**Metabolites in non-diseased human ascending aorta**

Ascending aorta was taken during cardiac surgery from patients who had a normally functioning tricuspid aortic valve and no disease of the ascending aorta. The tissue was snap-frozen and extracted with cold methanol. Polar metabolites were then measured by targeted hydrophilic-interaction LC-MS/MS in multiple reaction monitoring mode. These samples served as the reference group in a study of NAD+ metabolism in aortic aneurysm.

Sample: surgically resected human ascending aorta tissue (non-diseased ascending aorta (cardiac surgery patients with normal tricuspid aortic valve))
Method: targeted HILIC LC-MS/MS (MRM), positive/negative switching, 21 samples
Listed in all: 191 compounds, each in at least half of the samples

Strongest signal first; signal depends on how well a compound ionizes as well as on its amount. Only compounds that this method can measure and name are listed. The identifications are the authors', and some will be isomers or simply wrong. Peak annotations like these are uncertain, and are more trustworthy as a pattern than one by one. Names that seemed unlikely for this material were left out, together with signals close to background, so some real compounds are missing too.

Inosine
Carnitine
Hypoxanthine
Nicotinamide
Creatine
Glutamic acid
Glycerophosphocholine
Cholesterol
Isoleucine
Adenosine
Betaine
Citric acid or Isocitric acid
Proline
Phosphocholine
Glycerol 3-phosphate
myo-Inositol
Glutamine
Lactic acid
Guanine
AMP
Adenine
Phenylalanine
Alanine
3-Phosphoglyceric acid
Ribose phosphate
Gluconic acid
Taurine
Glutathione disulfide
Uric acid
Phosphoenolpyruvic acid
Serine
Threonine
Tryptophan
CMP
Creatinine
Methionine
Fructose 1,6-bisphosphate
Malic acid
Tyrosine
S-Adenosylhomocysteine
Guanosine
Dihydroxyacetone phosphate
Aspartic acid
Xanthine
ADP
Glyceraldehyde 3-phosphate
NAD+
Uridine
Cytosine
Urea
Erythrose 4-phosphate
Asparagine
Uracil
6-Phosphogluconic acid
N-Acetylglucosamine 1-phosphate
Xanthosine
Fructose 6-phosphate
Cytidine
Glucose 6-phosphate
Fumaric acid
Glutathione
NMN
Cystine
Thymine
GMP
Citrulline
4-Pyridoxic acid
Gluconolactone
Dimethylglycine
2-Hydroxyglutaric acid
Orotic acid
N-Acetylalanine
Pyrophosphate
Pantothenic acid
Itaconic acid
Glucosamine
4-Hydroxybenzoic acid
Choline
S-Adenosylmethionine
FAD
ATP
Valine
Phosphocreatine
Methylmalonic acid
Succinic acid
Citramalic acid
Biotin
Deoxyribose phosphate
Carbamoylaspartic acid
3-Hydroxybutyric acid
Imidazoleacetic acid
Kynurenic acid
2-Oxoglutaric acid
Cholesterol sulfate
Hydroxyisocaproic acid
N-Acetylglutamic acid
Dehydroascorbic acid
Methionine sulfoxide
Xanthurenic acid
Indoleacrylic acid
NADH
Pyroglutamic acid
N-Acetyllysine
Dihydroorotic acid
NADP+
Oxaloacetic acid
Ascorbic acid
5'-Methylthioadenosine
Kynurenine
Riboflavin
2-Aminoadipic acid
Quinolinic acid
Glyceric acid
cAMP
N-Acetylputrescine
N-Acetylglutamine
Glucosamine 6-phosphate
dTMP
Cysteine
Pyridoxine
GABA
Anthranilic acid
Deoxycholic acid
Deoxyinosine
Glycolic acid
4'-Phosphopantothenic acid
UTP
Glucaric acid
Acetoacetic acid
Phosphoserine
Pyruvic acid
UDP
Deoxyadenosine
1,3-Bisphosphoglyceric acid
Glyoxylic acid
2-Oxobutanoic acid
5-Methyltetrahydrofolic acid
Nicotinic acid
CDP-ethanolamine
Hydroxyphenylacetic acid
CDP
N-Acetylspermidine
N-Acetylornithine
N-Acetylglucosamine
UDP-glucose
Allantoic acid
NADPH
Indole-3-carboxylic acid
Acadesine
Deoxyguanosine
Cystathionine
Thiamine monophosphate
Homocysteine
Ethanolamine
dAMP
UMP
Methylnicotinamide
Glycine
Allantoin
UDP-N-acetylglucosamine
Farnesyl pyrophosphate
7-Methylguanosine
Glucosamine 1-phosphate
Dimethylarginine
GDP
Taurodeoxycholic acid
Coenzyme A
Cysteinesulfinic acid
Deoxyuridine
Thiamine pyrophosphate
Lipoic acid
5-Methoxytryptophan
Phenylpyruvic acid
Guanidoacetic acid
2,3-Bisphosphoglyceric acid
Cholic acid
dTDP
UDP-glucuronic acid
Hydroxyphenylpyruvic acid
CTP
Pyridoxamine
Folic acid
3-Methylthiopropionic acid
Ornithine
Thymidine
Dephospho-CoA
GTP
CDP-choline
FMN
Geranyl diphosphate
Acetyl-CoA

The purine breakdown products inosine and hypoxanthine rank at the top, together with carnitine, nicotinamide and creatine, which are common in muscular tissue. High inosine and hypoxanthine can partly reflect ATP breakdown between resection and freezing. Osmolytes such as betaine, glycerophosphocholine and myo-inositol are also prominent.